FA 18:2

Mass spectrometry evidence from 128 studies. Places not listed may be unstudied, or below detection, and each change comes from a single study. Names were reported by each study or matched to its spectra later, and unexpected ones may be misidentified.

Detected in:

blood serum (Homo sapiens)  10 studies
feces (Mus musculus)  8 studies
blood plasma (Homo sapiens)  6 studies
blood serum (Mus musculus)  5 studies
heart (Mus musculus)  5 studies
feces (Homo sapiens)  3 studies
liver (Mus musculus)  3 studies
rumen fluid (Bos taurus)  2 studies
HCT116 cells (Homo sapiens)  2 studies
longissimus dorsi muscle (Ovis aries)  2 studies
blood serum (Rattus norvegicus)  2 studies
feces (Rattus norvegicus)  2 studies
salivary gland (Aedes aegypti)  1 study
whole body (Anopheles coluzzii with Plasmodium falciparum)  1 study
root (Arabidopsis thaliana)  1 study
rosette (Arabidopsis thaliana)  1 study
conidia (Aspergillus nidulans)  1 study
coelomic fluid (Azumapecten farreri)  1 study
sperm (Crassostrea gigas)  1 study
oocytes (Crassostrea gigas)  1 study
cultured cells (Emiliania huxleyi)  1 study
cultured cells (Emiliania huxleyi with Emiliania huxleyi virus)  1 study
fruit (Fragaria × ananassa)  1 study
cecal contents (Gallus gallus)  1 study
liver (Gallus gallus)  1 study
mycelium (Glomerella cingulata)  1 study
blood (Homo sapiens)  1 study
HONE-1 cells (Homo sapiens)  1 study
HCCLM3 cells (Homo sapiens)  1 study
iPSC-derived neural cells (Homo sapiens)  1 study
HEK293T cells (Homo sapiens)  1 study
skeletal muscle (Homo sapiens)  1 study
heart left ventricle (Homo sapiens)  1 study
diabetic foot ulcer (Homo sapiens with Staphylococcus aureus)  1 study
NCI-H460 cells (Homo sapiens)  1 study
HEC-1-B cells (Homo sapiens)  1 study
tear fluid (Homo sapiens)  1 study
N/TERT-1 cells (Homo sapiens)  1 study
786-O xenograft tumor (Homo sapiens with Mus musculus)  1 study
podocytes (Homo sapiens)  1 study
saliva (Homo sapiens)  1 study
esophageal squamous cell carcinoma cells (Homo sapiens)  1 study
brain organoids (Homo sapiens)  1 study
colorectum (Homo sapiens)  1 study
corpus callosum (Homo sapiens)  1 study
PANC-1 cells (Homo sapiens)  1 study
SW1990 cells (Homo sapiens)  1 study
grain (Hordeum vulgare)  1 study
leaf (Lolium perenne)  1 study
bud (Lycium barbarum)  1 study
root (Monochasma savatieri)  1 study
epidermis (Mus musculus)  1 study
enthesis interstitial fluid (Mus musculus)  1 study
bone marrow-derived osteoclasts (Mus musculus)  1 study
RAW264.7 cells (Mus musculus)  1 study
hepatocellular carcinoma (Mus musculus)  1 study
skin wound (Mus musculus)  1 study
colon (Mus musculus)  1 study
skeletal muscle (Mus musculus)  1 study
blood plasma (Mus musculus)  1 study
skin (Mus musculus)  1 study
liver tumor (Mus musculus)  1 study
brain (Mus musculus)  1 study
inner ear (Mus musculus)  1 study
brown adipose tissue (Mus musculus)  1 study
kidney (Mus musculus)  1 study
glioma (Mus musculus)  1 study
cerebral cortex (Mus musculus)  1 study
retina (Mus musculus)  1 study
blood serum (Mus musculus with Babesia microti)  1 study
longissimus dorsi muscle (Oryctolagus cuniculus)  1 study
seed (Oryza sativa)  1 study
colonic contents (Ovis aries)  1 study
rhizome (Paris polyphylla)  1 study
leaf (Piper sarmentosum)  1 study
flower (Piper sarmentosum)  1 study
fruit (Piper sarmentosum)  1 study
root (Piper sarmentosum)  1 study
stem (Piper sarmentosum)  1 study
kidney (Rattus norvegicus)  1 study
blood plasma (Rattus norvegicus)  1 study
shoot (Solanum tuberosum)  1 study
blood serum (Sus scrofa)  1 study
feces (Sus scrofa)  1 study
blood plasma (Sus scrofa)  1 study
cecal content (Sus scrofa)  1 study
backfat (Sus scrofa)  1 study
jejunum (Sus scrofa)  1 study
liver (Sus scrofa)  1 study
larva (Tenebrio molitor)  1 study
grain flour (Triticum aestivum)  1 study
berry (Vitis vinifera)  1 study
stinky tofu brine (microbial community with Glycine max)  1 study

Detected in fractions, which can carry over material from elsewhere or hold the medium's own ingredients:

root, root exudates (Achillea millefolium)  1 study
root exudate, root exudates (Alopecurus pratensis)  1 study
root exudate, root exudates (Arrhenatherum elatius)  1 study
root exudate, root exudates (Dactylis glomerata)  1 study
cultured cells, culture medium (Enterococcus faecium)  1 study
root exudate (Haloxylon ammodendron)  1 study
Huh7 cells, Golgi apparatus (Homo sapiens)  1 study
cultured cells, culture medium (Limosilactobacillus fermentum)  1 study

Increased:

critical vs non-critical COVID-19 [citrate blood plasma from adults]: 2.4x (n=18)
dental caries vs caries-free [saliva of human college students]: 2.1x (n=100)
15 days vs 0 days of fermentation [Changsha stinky tofu fermentation brine]: 6x (n=6)
30 days vs 0 days of fermentation [Changsha stinky tofu fermentation brine]: 4.6x (n=6)
45 days vs 0 days of fermentation [Changsha stinky tofu fermentation brine]: 14x (n=6)
60 days vs 0 days of fermentation [Changsha stinky tofu fermentation brine]: 5.1x (n=6)

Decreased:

end-stage renal disease vs healthy [blood serum of adults]: 1.7x (n=68)
A769662 (8 h) vs DMSO [SV40 large T-immortalized mouse embryonic fibroblasts]: 1.7x (n=3)
A769662 plus erastin vs erastin alone (8 h) [SV40 large T-immortalized mouse embryonic fibroblasts]: 1.9x (n=3)
TOFA plus erastin vs erastin alone (8 h) [SV40 large T-immortalized mouse embryonic fibroblasts]: 1.6x (n=3)
two-hit HFpEF (high-fat diet + L-NAME) vs control [heart tissue of mice]: 1.7x (n=3)
oxygen-induced retinopathy vs normal development, postnatal day 12 [retinas of C57BL/6J mouse pups]: 1.5x (n=6)